Maize B73 seedling leaf metabolites across PEG-6000 osmotic stress and re-watering

Maize B73 seedlings were exposed to PEG-6000, a polymer that lowers the water potential of the root medium and mimics drought. Leaves were sampled before treatment, after 48 h and 96 h of stress, and 48 h after the PEG was removed. Extracts were profiled by widely targeted LC-MS/MS in positive ion mode.

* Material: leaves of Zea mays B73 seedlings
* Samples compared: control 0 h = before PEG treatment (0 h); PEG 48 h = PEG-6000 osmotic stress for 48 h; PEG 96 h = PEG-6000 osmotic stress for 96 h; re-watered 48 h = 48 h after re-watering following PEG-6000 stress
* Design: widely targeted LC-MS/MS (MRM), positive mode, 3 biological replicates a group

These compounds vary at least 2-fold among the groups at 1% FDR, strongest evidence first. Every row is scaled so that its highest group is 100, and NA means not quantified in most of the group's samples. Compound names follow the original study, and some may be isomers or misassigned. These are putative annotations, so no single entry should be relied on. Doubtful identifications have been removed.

* Proline (tentative) [control 0 h = 18, PEG 48 h = 29, PEG 96 h = 100, re-watered 48 h = 8]
* N-Feruloyltyramine (tentative) [control 0 h = 1, PEG 48 h = 25, PEG 96 h = 100, re-watered 48 h = 36]
* Tryptophan [control 0 h = 11, PEG 48 h = 69, PEG 96 h = 100, re-watered 48 h = 20]
* 3-O-Feruloylquinic acid (tentative) [control 0 h = 11, PEG 48 h = 15, PEG 96 h = 40, re-watered 48 h = 100]
* GABA [control 0 h = 34, PEG 48 h = 100, PEG 96 h = 57, re-watered 48 h = 14]
* Glycerophosphocholine [control 0 h = 22, PEG 48 h = 100, PEG 96 h = 50, re-watered 48 h = 13]
* Phenylalanine [control 0 h = 31, PEG 48 h = 100, PEG 96 h = 90, re-watered 48 h = 18]
* DIBOA [control 0 h = 100, PEG 48 h = 68, PEG 96 h = 41, re-watered 48 h = 18]
* Serine [control 0 h = 98, PEG 48 h = 100, PEG 96 h = 63, re-watered 48 h = 11]
* Pyroglutamic acid [control 0 h = 33, PEG 48 h = 19, PEG 96 h = 37, re-watered 48 h = 100]
* Pipecolic acid [control 0 h = 29, PEG 48 h = 17, PEG 96 h = 28, re-watered 48 h = 100]
* Lysine [control 0 h = 55, PEG 48 h = 100, PEG 96 h = 77, re-watered 48 h = 22]
* Diferuloylputrescine [control 0 h = 7, PEG 48 h = 40, PEG 96 h = 81, re-watered 48 h = 100]
* Glutamine [control 0 h = 52, PEG 48 h = 100, PEG 96 h = 74, re-watered 48 h = 24]
* Isoleucine (tentative) or Leucine (tentative) [control 0 h = 42, PEG 48 h = 100, PEG 96 h = 92, re-watered 48 h = 25]
* LPC 18:1 [control 0 h = 61, PEG 48 h = 28, PEG 96 h = 18, re-watered 48 h = 100]
* Valine (tentative) [control 0 h = 64, PEG 48 h = 100, PEG 96 h = 88, re-watered 48 h = 25]
* Maltotriose [control 0 h = 24, PEG 48 h = 62, PEG 96 h = 100, re-watered 48 h = 61]
* LPE 16:0 [control 0 h = 36, PEG 48 h = 100, PEG 96 h = 87, re-watered 48 h = 30]
* Pro-Phe [control 0 h = 97, PEG 48 h = 36, PEG 96 h = 30, re-watered 48 h = 100]
* Pyridoxine [control 0 h = 100, PEG 48 h = 49, PEG 96 h = 28, re-watered 48 h = 33]
* Tyr-Val [control 0 h = 100, PEG 48 h = 89, PEG 96 h = 52, re-watered 48 h = 26]
* Tricin 4'-O-(guaiacylglycerol) ether [control 0 h = 97, PEG 48 h = 31, PEG 96 h = 51, re-watered 48 h = 100]
* LPE 18:3 [control 0 h = 37, PEG 48 h = 100, PEG 96 h = 94, re-watered 48 h = 40]
* Adenosine (tentative) [control 0 h = 40, PEG 48 h = 32, PEG 96 h = 49, re-watered 48 h = 100]
* 1-Aminocyclopropanecarboxylic acid (tentative) [control 0 h = 100, PEG 48 h = 75, PEG 96 h = 54, re-watered 48 h = 28]
* Betaine [control 0 h = 35, PEG 48 h = 39, PEG 96 h = 85, re-watered 48 h = 100]
* LPE 18:0 [control 0 h = 30, PEG 48 h = 100, PEG 96 h = 76, re-watered 48 h = 35]
* MG 18:2 (tentative) [control 0 h = 46, PEG 48 h = 22, PEG 96 h = 36, re-watered 48 h = 100]
* Glutamic acid [control 0 h = 85, PEG 48 h = 100, PEG 96 h = 91, re-watered 48 h = 37]
* Tricin [control 0 h = 100, PEG 48 h = 45, PEG 96 h = 66, re-watered 48 h = 100]
* Tyrosine (tentative) [control 0 h = 43, PEG 48 h = 73, PEG 96 h = 100, re-watered 48 h = 49]
* Methionine [control 0 h = 46, PEG 48 h = 100, PEG 96 h = 68, re-watered 48 h = 43]
* Tricin 4'-O-(guaiacylglycerol) ether (tentative) [control 0 h = 87, PEG 48 h = 40, PEG 96 h = 96, re-watered 48 h = 100]
* S-Adenosylmethionine [control 0 h = 37, PEG 48 h = 85, PEG 96 h = 100, re-watered 48 h = 56]
* Inosine [control 0 h = 44, PEG 48 h = 100, PEG 96 h = 61, re-watered 48 h = 72]
* AMP [control 0 h = 100, PEG 48 h = 79, PEG 96 h = 48, re-watered 48 h = 74]
* LPC 18:2 [control 0 h = 74, PEG 48 h = 57, PEG 96 h = 45, re-watered 48 h = 100]

Proline, a classic osmolyte, was highest at 96 h of stress and dropped sharply after re-watering. Many free amino acids, including GABA, phenylalanine, lysine, glutamine and valine, peaked at 48 h and returned to low levels after recovery. The benzoxazinoid DIBOA declined steadily across the series, which may partly reflect seedling age as well as stress.